# Metabolites in fasting human serum from adults with normal glucose (negative-ion targeted LC-MS)

Blood was drawn after an overnight fast from adults with normal fasting glucose, who served as the healthy reference in a hospital study of progression from pre-diabetes to type 2 diabetes. The blood clotted at room temperature before serum was separated. Metabolites were measured by targeted multiple-reaction-monitoring LC-MS/MS in negative ion mode. Signal intensity differs widely between compounds, so the ranking reflects how strongly each compound is detected as well as how much of it is present.

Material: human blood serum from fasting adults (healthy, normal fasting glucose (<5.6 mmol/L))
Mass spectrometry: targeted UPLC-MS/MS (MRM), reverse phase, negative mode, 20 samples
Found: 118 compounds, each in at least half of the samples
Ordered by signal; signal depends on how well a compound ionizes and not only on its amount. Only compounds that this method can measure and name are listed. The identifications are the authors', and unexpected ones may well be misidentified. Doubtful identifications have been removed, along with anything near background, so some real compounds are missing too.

1. Inosine
2. LPE 18:2
3. FA 16:1
4. Taurine
5. LPE 16:0
6. Glycochenodeoxycholic acid
7. FA 18:2
8. Palmitic acid
9. Hypoxanthine
10. LPE 22:6
11. Glutamic acid
12. LPE 18:0
13. LPE 20:4
14. 12-HETE
15. LPE 18:1
16. Uric acid
17. LPE 20:3
18. Xanthine
19. Docosahexaenoic acid
20. Glycoursodeoxycholic acid
21. Citrulline
22. Glutamine
23. EPA
24. N-Acetylglutamic acid
25. LPA 16:0
26. Arginine
27. Arachidonic acid
28. Lactic acid
29. Aspartic acid
30. N-Acetylalanine
31. Pseudouridine
32. N-Acetylornithine
33. Azelaic acid
34. N-Acetyl-beta-alanine
35. Uridine
36. Cysteine
37. 3-Hydroxyisovaleric acid
38. Propionylglycine
39. Phosphoserine
40. Lauric acid
41. Xanthosine
42. LPA 18:0
43. LPE 22:5
44. Serine
45. Indole-3-propionic acid
46. Hexadecanedioic acid
47. LPE 16:1
48. Kynurenine
49. Asparagine
50. 3-Hydroxybutyric acid
51. Creatine
52. Undecanedioic acid
53. Thyroxine
54. Paraxanthine
55. Tetradecanedioic acid
56. Glu-Gln
57. N-Lactoyl-phenylalanine
58. Glycocholic acid
59. Glycodeoxycholic acid
60. Taurochenodeoxycholic acid
61. LPE 22:4
62. TXB2
63. Tauroursodeoxycholic acid
64. 9,10-DiHOME
65. Indole-3-carboxaldehyde
66. N-Acetylleucine
67. Glycerophosphoric acid
68. Methylsuccinic acid
69. Glutathione disulfide
70. 3-Methylxanthine
71. 1,5-Anhydroglucitol
72. 2-Oxoglutaric acid
73. 1-Methylxanthine
74. N2,N2-Dimethylguanosine
75. 15-HETE
76. Orotic acid
77. Phenyllactic acid
78. Suberic acid
79. N6-Acetyllysine
80. Glucose
81. LPA 18:1
82. 4-Pyridoxic acid
83. 2-Hydroxyisocaproic acid
84. 7-Methylxanthine
85. S-Adenosylhomocysteine
86. Homocitrulline
87. Hydrocinnamic acid
88. Cystine
89. Glucuronic acid
90. N-Acetylthreonine
91. 5-HETE
92. Indole-3-carboxylic acid
93. Hypotaurine
94. N8-Acetylspermidine
95. 7-Methylguanine
96. Hydroxyphenyllactic acid
97. 2-Hydroxyglutaric acid
98. Capryloylglycine
99. N-Acetyltyrosine
100. N-Acetylmethionine
101. 3-Methyl-2-oxobutanoic acid
102. Glyceric acid
103. Pyrrole-2-carboxylic acid
104. Malic acid
105. Sorbitol
106. Ureidoisobutyric acid
107. Isovalerylglycine
108. 3-Ureidopropionic acid
109. Hexanoylglycine
110. Indoxyl sulfate
111. Myristic acid
112. Ketoleucine
113. Pyruvic acid
114. FA 20:2
115. 1,7-Dimethyluric acid
116. Phenylacetylglycine
117. Capric acid
118. Sebacic acid

Lysophosphatidylethanolamines, free fatty acids and glycine-conjugated bile acids are prominent, together with purine breakdown products such as inosine, hypoxanthine, xanthine and uric acid. Inosine and hypoxanthine can build up while blood clots, so their high rank may partly reflect sample handling. Glucose ranks low because it ionizes poorly in this mode, not because it is scarce.